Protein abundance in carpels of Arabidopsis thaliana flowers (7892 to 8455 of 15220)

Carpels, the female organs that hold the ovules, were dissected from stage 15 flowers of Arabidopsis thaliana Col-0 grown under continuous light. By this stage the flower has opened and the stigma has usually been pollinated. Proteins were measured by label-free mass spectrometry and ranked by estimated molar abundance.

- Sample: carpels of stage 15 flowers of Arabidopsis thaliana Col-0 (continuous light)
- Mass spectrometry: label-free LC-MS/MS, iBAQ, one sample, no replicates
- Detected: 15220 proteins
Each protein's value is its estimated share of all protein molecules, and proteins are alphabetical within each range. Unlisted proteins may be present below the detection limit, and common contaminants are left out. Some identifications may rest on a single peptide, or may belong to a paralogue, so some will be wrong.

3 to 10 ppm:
Gene name	Name
3AT2	Coumaroyl-CoA:anthocyanidin 3-O-glucoside-6''-O-coumaroyltransferase 2
5MMP	Metalloendoproteinase 5-MMP
AAE11	Butyrate--CoA ligase AAE11, peroxisomal
AAP5	Amino acid permease 5
ABC1K7	Protein ACTIVITY OF BC1 COMPLEX KINASE 7, chloroplastic
ABCG3	ABC transporter G family member 3
ABCG34	ABC transporter G family member 34
ABI1	Protein phosphatase 2C 56
ACA9	Calcium-transporting ATPase 9, plasma membrane-type
ACBP3	Acyl-CoA-binding domain-containing protein 3
ACD32.1	
ACP3	Acyl carrier protein 3, chloroplastic
AFB3	Protein AUXIN SIGNALING F-BOX 3
AG	Floral homeotic protein AGAMOUS
AGD2	Probable aldo-keto reductase 2
AGD4	ADP-ribosylation factor GTPase-activating protein AGD4
AGO6	Protein argonaute 6
AHL1	AT-hook motif nuclear-localized protein 1
AHL15	AT-hook motif nuclear-localized protein 15
AHL2	AT-hook motif nuclear-localized protein 2
AHL21	AT-hook motif nuclear-localized protein 21
AHP5	Histidine-containing phosphotransfer protein 5
AIG2A	Protein AIG2 A
AIP2	E3 ubiquitin-protein ligase AIP2
AIR3	Subtilisin-like protease SBT5.3
ALA2	Phospholipid-transporting ATPase 2
ALA7	Probable phospholipid-transporting ATPase 7
ALKBH1A	DNA N(6)-methyladenine demethylase ALKBH1A
ALP1	Protein ANTAGONIST OF LIKE HETEROCHROMATIN PROTEIN 1
APC8	Anaphase-promoting complex subunit 8
APRR1	Two-component response regulator-like APRR1
APT2	Adenine phosphoribosyltransferase 2
APT5	Adenine phosphoribosyltransferase 5
ARD2	Acireductone dioxygenase 2
AS1	Transcription factor AS1
ASHR1	Histone-lysine N-methyltransferase ASHR1
At1g01930	Uncharacterized protein At1g01930
At1g02470	Polyketide cyclase/dehydrase and lipid transport superfamily protein
At1g03210	Uncharacterized protein
At1g05430	Uncharacterized protein At1g05430
At1g06030	Probable fructokinase-2
At1g06060	LisH and RanBPM domains containing protein
At1g06360	Delta-9 desaturase-like 5 protein
At1g06640	1-aminocyclopropane-1-carboxylate oxidase homolog 2
At1g06790	DNA-directed RNA polymerase subunit
At1g06840	Probable LRR receptor-like serine/threonine-protein kinase At1g06840
At1g10588	(thale cress) hypothetical protein
AT1G11765	
At1g14310	F14L17.7 protein
At1g14990	(thale cress) hypothetical protein
At1g16960	DC-UbP/UBTD2 N-terminal domain-containing protein
At1g19690	At1g19690
At1g19940	Endoglucanase 2
At1g23460	endo-polygalacturonase
At1g24300	GYF domain-containing protein
At1g26160	5'-deoxynucleotidase
At1g27150	T7N9.21
At1g27300	F17L21.9
At1g29700	(thale cress) hypothetical protein
At1g30890	Integral membrane HRF1 family protein
At1g32360	Zinc finger CCCH domain-containing protein 12
At1g32928	Avr9/Cf-9 rapidly elicited protein
At1g35660	Erythroid differentiation factor-like protein
At1g36320	Uncharacterized protein
At1g36990	C-jun-amino-terminal kinase-interacting protein
At1g48650	DExH-box ATP-dependent RNA helicase DExH3
At1g49245	At1g49245
At1g52420	(thale cress) hypothetical protein
At1g53440	Probable LRR receptor-like serine/threonine-protein kinase At1g53440
At1g53460	At1g53460/T3F20_21
At1g55830	(thale cress) hypothetical protein
At1g55880	cysteine synthase
At1g61240	Lysine ketoglutarate reductase trans-splicing-like protein (DUF707)
AT1G62110	
At1g62120	Mitochondrial transcription termination factor family protein
At1g62150	Mitochondrial transcription termination factor family protein
At1g62450	Rho GDP-dissociation inhibitor 1
At1g64430	AT1G64430 protein
At1g67390	Putative F-box protein At1g67390
At1g68730	DNL-type domain-containing protein
At1g69818	Defensin-like protein 34
At1g70280	NHL domain-containing protein
At1g71850	F14O23.23 protein
At1g73020	Anoctamin-like protein At1g73020
At1g75050	Pathogenesis-related thaumatin superfamily protein
At1g75420	UDP-Glycosyltransferase superfamily protein
At1g75460	ATP-dependent protease La (LON) domain protein
At1g76460	AT1G76460 protein
At1g77122	At1g77122
At2g01640	Expressed protein
At2g02730	(thale cress) hypothetical protein
At2g03667	Asparagine synthase family protein
At2g04037	ECA1 gametogenesis family protein (DUF784)
At2g04235	Knl1 C-terminal RWD domain-containing protein
At2g12400	Uncharacterized protein At2g12400
At2g14110	Haloacid dehalogenase-like hydrolase (HAD) superfamily protein
At2g17695	UPF0548 protein At2g17695
At2g20020	CRS2-associated factor 1, chloroplastic
At2g20410	Expressed protein
At2g21195	Uncharacterized protein
At2g22120	RING-CH-type domain-containing protein
At2g23120	Expressed protein
At2g23520	Pyridoxal phosphate (PLP)-dependent transferases superfamily protein
At2g24990	Serine/threonine-protein kinase RIO1
At2g25320	TRAF-like family protein
At2g25730	Zinc finger FYVE domain protein
At2g26920	(thale cress) hypothetical protein
At2g26970	Oligoribonuclease
At2g29020	At2g29020/T9I4.10
At2g30700	GPI-anchored protein
At2g31340	Emb1381
At2g32910	Uncharacterized protein At2g32910
At2g33435	(thale cress) hypothetical protein
At2g34750	RNA polymerase I specific transcription initiation factor RRN3 protein
At2g35330	Uncharacterized protein At2g35330
At2g35830	AT2G35830 protein
At2g36145	Expressed protein
At2g36410	Expressed protein
At2g37240	Thioredoxin-like protein AAED1, chloroplastic
At2g39170	(thale cress) hypothetical protein
AT2G39210	
At2g40070	AT2G40070 protein
At2g42885	Defensin-like protein 54
At2g43180	Phosphoenolpyruvate carboxylase family protein
At2g43240	CMP-sialic acid transporter 2
At2g43320	(thale cress) hypothetical protein
At2g43540	At2g43540
At2g44830	non-specific serine/threonine protein kinase
At2g45520	Coiled-coil protein
At2g48090	Uncharacterized protein
At3g02400	FHA domain-containing protein
At3g02490	Pentatricopeptide repeat-containing protein At3g02490, mitochondrial
At3g02770	Putative 4-hydroxy-4-methyl-2-oxoglutarate aldolase 1
At3g03120	ADP-ribosylation factor
At3g03160	Endoplasmic reticulum transmembrane protein
At3g04950	SEC-C motif protein
At3g05130	Uncharacterized protein
At3g05460	Sporozoite surface protein-like protein
At3g05675	BTB/POZ domain-containing protein At3g05675
At3g06270	Probable protein phosphatase 2C 35
At3g08020	PHD finger family protein
At3g09580	(thale cress) hypothetical protein
AT3G09690	
At3g10760	(thale cress) hypothetical protein
At3g11000	DCD (Development and Cell Death) domain protein
At3g12590	Uncharacterized protein
At3g13440	Methyltransferase small domain-containing protein
At3g14090	Exocyst subunit Exo70 family protein
At3g15095	AT3G15095 protein
At3g15110	At3g15110
At3g17080	S-protein homolog
At3g17130	Plant invertase/pectin methylesterase inhibitor superfamily protein
AT3G17750	
At3g19300	Protein kinase domain-containing protein
At3g19630	Radical SAM superfamily protein
At3g20890	RNA-binding (RRM/RBD/RNP motifs) family protein
At3g23760	(thale cress) hypothetical protein
At3g24180	Non-lysosomal glucosylceramidase
AT3G24860	
At3g25120	At2g45250
At3g26700	non-specific serine/threonine protein kinase
At3g27180	At3g27180
At3g29760	Mitochondrial import inner membrane translocase subunit TIM50
At3g45050	At3g45050
At3g45830	DEUBAD domain-containing protein
At3g46450	SEC14 cytosolic factor family protein / phosphoglyceride transfer family protein
AT3G46950	
At3g47300	SelT-like protein
At3g47490	HNH endonuclease
At3g48187	Serine/Threonine-kinase ATM
At3g50780	BTB/POZ domain-containing protein At3g50780
At3g51580	(thale cress) hypothetical protein
At3g52210	mRNA cap guanine-N(7) methyltransferase 2
At3g53065	SUEL-type lectin domain-containing protein
At3g53630	Uncharacterized protein
At3g53950	Aldehyde oxidase GLOX
At3g54390	Sequence-specific DNA binding transcription factor
AT3G55190	
At3g56210	ARM repeat superfamily protein
At3g56720	Pre-mRNA-splicing factor
At3g57910	G-patch domain-containing protein
At3g61670	Uncharacterized protein
At3g61690	Uncharacterized protein
At3g62080	Uncharacterized protein At3g62080
AT3G62200	
At3g62630	Stress response NST1-like protein
AT3G62860	
At3g62970	Zinc finger (C3HC4-type RING finger) family protein
At4g00231	MEE50
AT4G02120	
At4g02760	F-box protein At4g02760
At4g03010	Leucine-rich repeat family protein
At4g03180	At4g03180
At4g06536	At4g06536
At4g10000	Thioredoxin family protein
At4g10070	KH domain-containing protein
At4g10603	Putative defensin-like protein 169
At4g10620	Uncharacterized protein
At4g11800	Uncharacterized protein AT4g11800
At4g12640	Uncharacterized protein At4g12640
At4g12770	Auxilin-related protein 2
AT4G15820	
At4g16765	2-oxoglutarate (2OG) and Fe(II)-dependent oxygenase superfamily protein
At4g17270	Putative MO25-like protein At4g17270
At4g17470	Alpha/beta-Hydrolases superfamily protein
At4g17610	tRNA (guanosine(18)-2'-O)-methyltransferase TARBP1
At4g17790	Uncharacterized protein At4g17790
At4g19350	Uncharacterized protein AT4g19350
At4g19460	Glycosyltransferase
At4g21720	(thale cress) hypothetical protein
At4g22740	Glycine-rich protein
At4g23470	PLAC8 family protein
At4g24175	Uncharacterized protein
At4g24200	Transcription elongation factor (TFIIS) family protein
At4g24380	Dihydrofolate reductase
At4g28000	P-loop containing nucleoside triphosphate hydrolases superfamily protein
At4g28360	Large ribosomal subunit protein uL22c
At4g29400	Oxidoreductase/transition metal ion-binding protein (DUF3531)
At4g29690	At4g29690
AT4G29960	
At4g31860	Probable protein phosphatase 2C 60
At4g32050	Neurochondrin family protein
At4g32900	peptidyl-tRNA hydrolase
At4g33120	Uncharacterized protein
At4g33140	AT4g33140/F4I10_70
At4g33380	Apple domain-containing protein
At4g33945	Armadillo repeat-containing protein 6
At4g34360	EEF1A lysine methyltransferase 4
At4g36080	ATM-like protein
At4g36180	Probable LRR receptor-like serine/threonine-protein kinase At4g36180
At4g39420	Spatacsin carboxy-terminus protein
At4g39840	Cell wall integrity/stress response component-like protein
At4g39900	AT4g39900/T5J17_70
AT4G40000	
At4g40020	Myosin heavy chain-related protein
At5g04550	(thale cress) hypothetical protein
AT5G04840	
At5g06430	Uncharacterized protein At5g06430
At5g07960	Protein Asterix
At5g08430	Uncharacterized protein At5g08430
At5g08440	Transmembrane protein
At5g09450	Pentatricopeptide repeat-containing protein At5g09450, mitochondrial
At5g09890	non-specific serine/threonine protein kinase
At5g11700	Uncharacterized protein At5g11700
At5g11960	Probable magnesium transporter NIPA9
At5g12260	Uncharacterized protein
At5g13340	(thale cress) hypothetical protein
At5g13350	(thale cress) hypothetical protein
At5g13390	NEF1
At5g13470	Uncharacterized protein
AT5G15802	
At5g16810	Protein kinase domain-containing protein
At5g17540	At5g17540
At5g18250	Transmembrane protein
At5g22280	Peptidyl-prolyl cis-trans isomerase G
At5g24010	Probable receptor-like protein kinase At5g24010
At5g24610	(thale cress) hypothetical protein
At5g25520	SPOC domain / Transcription elongation factor S-II protein
At5g25770	Alpha/beta-Hydrolases superfamily protein
At5g27710	Uncharacterized protein
At5g27970	ARM repeat superfamily protein
At5g28000	Bet v I/Major latex protein domain-containing protein
At5g28150	(thale cress) hypothetical protein
At5g35200	Putative clathrin assembly protein At5g35200
At5g35400	tRNA pseudouridine synthase
At5g35740	X8 domain-containing protein
AT5G36800	
At5g37710	Alpha/beta-Hydrolases superfamily protein
At5g38900	DSBA-like thioredoxin domain-containing protein
At5g39900	Translation factor GUF1 homolog, mitochondrial
At5g40830	S-adenosyl-L-methionine-dependent methyltransferases superfamily protein
At5g46850	Phosphatidylinositol-glycan biosynthesis class X-like protein
AT5G46940	
At5g47330	Uncharacterized protein
At5g47430	E3 ubiquitin ligase PQT3-like
At5g47790	Protein phosphatase 1 regulatory inhibitor subunit PPP1R8 homolog
At5g51130	Probable RNA methyltransferase At5g51130
AT5G51350	
At5g52190	At5g52190
AT5G53150	
AT5G53440	
At5g53540	AAA+ ATPase domain-containing protein
At5g53940	Protein yippee-like At5g53940
At5g55040	DNA-binding bromodomain-containing protein
At5g55640	(thale cress) hypothetical protein
At5g55860	WEB family protein At5g55860
At5g57100	Nucleotide-sugar uncharacterized transporter 1
At5g60460	Protein transport protein Sec61 subunit beta
At5g60590	Threonylcarbamoyl-AMP synthase
At5g60840	Uncharacterized protein
AT5G64360	
At5g64790	glucan endo-1,3-beta-D-glucosidase
At5g65960	Uncharacterized protein
At5g67200	Probable inactive receptor kinase At5g67200
ATAB2	Protein TAB2 homolog, chloroplastic
ATG5	Autophagy protein 5
ATG8D	Autophagy-related protein 8d
ATRX	Protein CHROMATIN REMODELING 20
AUL1	Auxilin-like protein 1
B'DELTA	Serine/threonine protein phosphatase 2A 55 kDa regulatory subunit B' delta isoform
B'ZETA	Serine/threonine protein phosphatase 2A 59 kDa regulatory subunit B' zeta isoform
BAT1	Brassinosteroid-related acyltransferase 1
BBD1	Bifunctional nuclease 1
BEH4	BES1/BZR1 homolog protein 4
BET11	Bet1-like SNARE 1-1
BET12	Bet1-like SNARE 1-2
BGLU16	Beta-glucosidase 16
BHLH154	Transcription factor bHLH154
BHLH60	Transcription factor bHLH60
BLH10	BEL1-like homeodomain protein 10
BRN2	RNA-binding protein BRN2
CALS5	Callose synthase 5
CAR1	Protein C2-DOMAIN ABA-RELATED 1
CAR8	Protein C2-DOMAIN ABA-RELATED 8
CBL1	Calcineurin B-like protein 1
CBSDUFCH1	Putative DUF21 domain-containing protein At3g13070, chloroplastic
CCR4-4	Carbon catabolite repressor protein 4 homolog 4
CCZ1A	Vacuolar fusion protein CCZ1 homolog A
CDKB2-2	Cyclin-dependent kinase B2-2
CDKE-1	Cyclin-dependent kinase E-1
CDS2	Phosphatidate cytidylyltransferase 2
CERK1	Chitin elicitor receptor kinase 1
CG1	Zinc finger CCCH domain-containing protein 16
CHR17	ISWI chromatin-remodeling complex ATPase CHR17
CHR5	Protein CHROMATIN REMODELING 5
CID8	Polyadenylate-binding protein-interacting protein 8
CKL5	Casein kinase 1-like protein 5
CKL8	Casein kinase 1-like protein 8
CLC-A	Chloride channel protein CLC-a
CML25	Probable calcium-binding protein CML25
COBL1	COBRA-like protein 1
COBL2	COBRA-like protein 2
COL10	Zinc finger protein CONSTANS-LIKE 10
COL3	Zinc finger protein CONSTANS-LIKE 3
COX15	Heme A synthase COX15
CP1	Calcium-binding protein CP1
CPK6	Calcium-dependent protein kinase 6
CRCK3	Calmodulin-binding receptor-like cytoplasmic kinase 3
CRK10	Cysteine-rich receptor-like protein kinase 10
CRK3	Cysteine-rich receptor-like protein kinase 3
CRK5	CDPK-related kinase 5
CRP1	Pentatricopeptide repeat-containing protein At5g42310, chloroplastic
CRRSP26	Cysteine-rich repeat secretory protein 26
CRY2	Cryptochrome-2
CTF18	
CTPA1	Carboxyl-terminal-processing peptidase 1, chloroplastic
CUL3B	Cullin-3B
CXE11	Probable carboxylesterase 11
CYP71B2	Cytochrome P450 71B2
CYSTM9	Protein CYSTEINE-RICH TRANSMEMBRANE MODULE 9
DGK1	Diacylglycerol kinase 1
DGP3	DAR GTPase 3, chloroplastic
DI19-1	Protein DEHYDRATION-INDUCED 19
DRB2	Double-stranded RNA-binding protein 2
DRIP2	E3 ubiquitin protein ligase DRIP2
DTX19	Protein DETOXIFICATION 19
DTX37	Protein DETOXIFICATION 37
DYW7	Pentatricopeptide repeat-containing protein At1g19720
EC1.5	Egg cell-secreted protein 1.5
ECI1	Enoyl-CoA delta isomerase 1, peroxisomal
EDA35	
ELF5A-1	Eukaryotic translation initiation factor 5A-1
ELIP1	Early light-induced protein 1, chloroplastic
emb1273	
EMB2656	
EML2	Protein EMSY-LIKE 2
EXPA25	Expansin-A25
FAR1	Protein FAR-RED IMPAIRED RESPONSE 1
FIS1B	Mitochondrial fission 1 protein B
FLA14	Fasciclin-like arabinogalactan protein 14
FLZ6	FCS-Like Zinc finger 6
FUT13	Alpha-(1,4)-fucosyltransferase
GAE5	UDP-glucuronate 4-epimerase 5
GALS1	Galactan beta-1,4-galactosyltransferase GALS1
GALT5	Hydroxyproline O-galactosyltransferase GALT5
GASA11	Gibberellin-regulated protein 11
GATA1	GATA transcription factor 1
GBF3	G-box-binding factor 3
GEBP	GLABROUS1 enhancer-binding protein
GG1	Guanine nucleotide-binding protein subunit gamma 1
GGPPS9	Geranylgeranyl pyrophosphate synthase 9, chloroplastic
GH3.3	Indole-3-acetic acid-amido synthetase GH3.3
GIF1	GRF1-interacting factor 1
GILP	GSH-induced LITAF domain protein
GLO5	Glycolate oxidase 3
GNAT5	GCN5-related N-acetyltransferase 5, chloroplastic
GNT2	Alpha-1,6-mannosyl-glycoprotein 2-beta-N-acetylglucosaminyltransferase
gpmA1	2,3-bisphosphoglycerate-dependent phosphoglycerate mutase 1
GRDP1	Glycine-rich domain-containing protein 1
GSTU21	Glutathione S-transferase U21
GT19	Probable xyloglucan galactosyltransferase GT19
GTE5	Transcription factor GTE5, chloroplastic
GTE8	Transcription factor GTE8
GUX3	Putative UDP-glucuronate:xylan alpha-glucuronosyltransferase 3
HAB2	Protein phosphatase 2C 7
HASPIN	Serine/threonine-protein kinase haspin homolog
HIPL2	HIPL2 protein
HIPP32	Heavy metal-associated isoprenylated plant protein 32
HOP3	Hsp70-Hsp90 organizing protein 3
HPGT2	Hydroxyproline O-galactosyltransferase HPGT2
HPT1	Homogentisate phytyltransferase 1, chloroplastic
HSP21.7	21.7 kDa class VI heat shock protein
HUB1	E3 ubiquitin-protein ligase BRE1-like 1
HVT1	DExH-box ATP-dependent RNA helicase DExH6
IAN9	Immune-associated nucleotide-binding protein 9
IDD6	Protein indeterminate-domain 6, chloroplastic
IMP1A	Mitochondrial ATP-independent inner membrane protease subunit 1a
IPK1	Inositol-pentakisphosphate 2-kinase
KCS1	3-ketoacyl-CoA synthase 1
KIC	Calcium-binding protein KIC
KIN10B	Kinesin-like protein KIN-10B
KTN80.3	Katanin p80 WD40 repeat-containing subunit B1 homolog KTN80.3
LAC17	Laccase-17
LACS3	Long chain acyl-CoA synthetase 3
LCR10	Defensin-like protein 144
LDL3	Lysine-specific histone demethylase 1 homolog 3
LOX3	Lipoxygenase 3, chloroplastic
LRR2	Leucine-rich repeat protein 2
LRX6	Leucine-rich repeat extensin-like protein 6
LSH5	Protein LIGHT-DEPENDENT SHORT HYPOCOTYLS 5
MAG2	RINT1-like protein MAG2
MAIL1	Protein MAIN-LIKE 1
MAIN	Protein MAINTENANCE OF MERISTEMS
MAN2	Mannan endo-1,4-beta-mannosidase 2
MAP2A	Methionine aminopeptidase 2A
MBD2	Methyl-CpG-binding domain-containing protein 2
MCTP5	Multiple C2 domain and transmembrane region protein 5
MED13	Mediator of RNA polymerase II transcription subunit 13
MED33B	Mediator of RNA polymerase II transcription subunit 33B
MENG	2-phytyl-1,4-beta-naphthoquinone methyltransferase, chloroplastic
MES2	Methylesterase 2
MIOX4	Inositol oxygenase 4
MMS19	MMS19 nucleotide excision repair protein homolog
MORF4	Multiple organellar RNA editing factor 4, mitochondrial
MRS2-3	Magnesium transporter MRS2-3
NADK1	NAD(H) kinase 1
ndhM	NAD(P)H-quinone oxidoreductase subunit M, chloroplastic
NET4B	Protein NETWORKED 4B
NFXL1	NF-X1-type zinc finger protein NFXL1
NPF6.4	Protein NRT1/ PTR FAMILY 6.4
NPF8.1	Protein NRT1/ PTR FAMILY 8.1
NPG1	Protein NPG1
NPGR2	Protein NPGR2
NRT3.1	High-affinity nitrate transporter 3.1
NUDT11	Nudix hydrolase 11
NUDT25	Nudix hydrolase 25
NUF2	Kinetochore protein NUF2 homolog
OBE4	Protein OBERON 4
OPT5	Oligopeptide transporter 5
ORC5	Origin of replication complex subunit 5
OTU3	OVARIAN TUMOR DOMAIN-containing deubiquitinating enzyme 3
PAP17	Purple acid phosphatase 17
PARN	Poly(A)-specific ribonuclease PARN
PAT10	Protein S-acyltransferase 10
PAT1H2	Protein PAT1 homolog 2
PCH1	Protein PHOTOPERIODIC CONTROL OF HYPOCOTYL 1
PCMP-H28	Pentatricopeptide repeat-containing protein At4g21065
PCO1	Plant cysteine oxidase 1
PCR1	Protein PLANT CADMIUM RESISTANCE 1
PDLP5	Plasmodesmata-located protein 5
PEX6	Peroxisomal ATPase PEX6
PHOT1	Phototropin-1
PHT4;4	Ascorbate transporter, chloroplastic
PIRL1	Plant intracellular Ras-group-related LRR protein 1
PIS1	CDP-diacylglycerol--inositol 3-phosphatidyltransferase 1
PLA2-DELTA	Phospholipase A2-delta
PME23	Probable pectinesterase/pectinesterase inhibitor 23
PMI1	Protein PLASTID MOVEMENT IMPAIRED 1
POLD3	
POT13	Potassium transporter 13
PPC4	Phosphoenolpyruvate carboxylase 4
PPR4	Pentatricopeptide repeat-containing protein At5g04810, chloroplastic
PRE1	Transcription factor PRE1
PRMT16	Protein arginine N-methyltransferase 1.6
PRORP1	Proteinaceous RNase P 1, chloroplastic/mitochondrial
PSY1	Phytoene synthase 1, chloroplastic
PUB14	U-box domain-containing protein 14
PUB3	U-box domain-containing protein 3
PUP14	Purine permease 14
PVA43	Vesicle-associated protein 4-3
RBL4	RHOMBOID-like protein 4
RL4	Protein RADIALIS-like 4
ROD1	Phosphatidylcholine:diacylglycerol cholinephosphotransferase 1
ROS1	DNA glycosylase/AP lyase ROS1
ROS3	Protein REPRESSOR OF SILENCING 3
RP2	Pyruvate, phosphate dikinase regulatory protein 2
RPK1	Probable LRR receptor-like serine/threonine-protein kinase RPK1
RPP8L4	Probable disease resistance RPP8-like protein 4
RRL	Protein RETARDED ROOT GROWTH-LIKE
S40-7	Protein S40-7
SAC1	Phosphatidylinositol-3-phosphatase SAC1
SAC3A	SAC3 family protein A
SBT4.11	Subtilisin-like protease SBT4.11
SCC2	Sister chromatid cohesion protein SCC2
SCPL40	Serine carboxypeptidase-like 40
SCRL2	Defensin-like protein 226
SCY2	Preprotein translocase subunit SCY2, chloroplastic
SETH3	Probable arabinose 5-phosphate isomerase
SGR6	Protein SHOOT GRAVITROPISM 6
SHM6	Serine hydroxymethyltransferase 6
SIK1	Serine/threonine-protein kinase 1
SIS3	E3 ubiquitin-protein ligase SIS3
SIS8	Probable serine/threonine-protein kinase SIS8
SK1	Shikimate kinase 1, chloroplastic
SK2	Shikimate kinase 2, chloroplastic
SKI2	DExH-box ATP-dependent RNA helicase DExH11
SLD5	DNA replication complex GINS protein SLD5
SMC5	Structural maintenance of chromosomes protein 5
SOG1	SUPPRESSOR OF GAMMA RESPONSE 1
SPH10	S-protein homolog 10
SPL14	Squamosa promoter-binding-like protein 14
SPL2	E3 ubiquitin-protein ligase SPL2
SPX2	SPX domain-containing protein 2
SQE5	Squalene epoxidase 5
SRS1	Protein SHI RELATED SEQUENCE 1
STR8	Rhodanese-like domain-containing protein 8, chloroplastic
SUS6	Sucrose synthase 6
SUVH4	Histone-lysine N-methyltransferase, H3 lysine-9 specific SUVH4
SVR1	Putative ribosomal large subunit pseudouridine synthase SVR1, chloroplastic
SYP41	Tlg2p-like protein a
SYP52	Syntaxin-52
TAF2	Transcription initiation factor TFIID subunit 2
TATC	Sec-independent protein translocase protein TATC, chloroplastic
TBL45	Protein trichome birefringence-like 45
TBL6	Protein trichome birefringence-like 6
TBR	Protein trichome birefringence
TENA_E	Bifunctional TENA-E protein
TET3	Tetraspanin-3
TET9	Tetraspanin-9
TMN5	Transmembrane 9 superfamily member 5
TOM7-1	Mitochondrial import receptor subunit TOM7-1
TSC10A	3-dehydrosphinganine reductase TSC10A
TT9	Protein TRANSPARENT TESTA 9
TTL1	TPR repeat-containing thioredoxin TTL1
TTM2	Inorganic pyrophosphatase TTM2
TYRAAT1	Arogenate dehydrogenase 1, chloroplastic
UBC23	Probable ubiquitin-conjugating enzyme E2 23
UBC34	Ubiquitin-conjugating enzyme E2 34
UBP23	Ubiquitin carboxyl-terminal hydrolase 23
UBP7	Ubiquitin carboxyl-terminal hydrolase 7
UCH1	Ubiquitin carboxyl-terminal hydrolase
URGT2	UDP-rhamnose/UDP-galactose transporter 2
UTR6	CMP-sialic acid transporter 3
UXS6	UDP-glucuronic acid decarboxylase 6
VAL1	B3 domain-containing transcription repressor VAL1
VAMP722	Vesicle-associated membrane protein 722
VHA-G3	V-type proton ATPase subunit G3
VLN1	Villin-1
VLN5	Villin-5
VP22-1	Vacuolar protein sorting-associated protein 22 homolog 1
VPS15	Serine/threonine-protein kinase VPS15
VQ22	VQ motif-containing protein 22
VQ4	VQ motif-containing protein 4
VTE6	Protein VTE6, chloroplastic
WDL6	Protein WVD2-like 6
WDR5B	COMPASS-like H3K4 histone methylase component WDR5B
WIT2	WPP domain-interacting tail-anchored protein 2
WRKY20	Probable WRKY transcription factor 20
XRCC1	DNA-repair protein XRCC1
XTH15	Xyloglucan endotransglucosylase/hydrolase protein 15
YSL2	Metal-nicotianamine transporter YSL2
ZFP2	Zinc finger protein 2
ZFWD1	Zinc finger CCCH domain-containing protein 48
ZIP11	Zinc transporter 11